**Xanthopterin**

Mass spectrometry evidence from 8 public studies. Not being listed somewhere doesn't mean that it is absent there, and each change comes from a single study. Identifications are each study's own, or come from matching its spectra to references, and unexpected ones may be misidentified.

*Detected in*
- urine (Homo sapiens) [3 studies]
- brain (Apis mellifera) [1 study]
- whole organism (Bombyx mori) [1 study]
- colostrum (Homo sapiens) [1 study]
- liver (Mus musculus) [1 study]
- hemolymph (Plagiodera versicolora) [1 study]

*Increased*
- postnatal day 56 vs postnatal day 21, vehicle-treated [liver of C57BL/6 mice]: 2.1-fold (n=6)